## Docosahexaenoyl ethanolamide

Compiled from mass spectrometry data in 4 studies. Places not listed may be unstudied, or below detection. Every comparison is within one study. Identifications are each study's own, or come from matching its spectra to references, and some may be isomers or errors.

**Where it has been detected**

brain (Mus musculus)	2 studies
glioblastoma xenograft (Homo sapiens with Mus musculus)	1 study
gastrocnemius muscle (Mus musculus)	1 study
striatum (Mus musculus)	1 study